3,7-Dihydroxycholanoic acid

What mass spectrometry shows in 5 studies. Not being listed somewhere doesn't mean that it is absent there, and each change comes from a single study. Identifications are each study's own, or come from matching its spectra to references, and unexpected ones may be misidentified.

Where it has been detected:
• blood serum (Mus musculus) — 2 studies
• blood plasma (Homo sapiens) — 1 study
• colorectal tumor (Mus musculus) — 1 study
• liver (Rattus norvegicus) — 1 study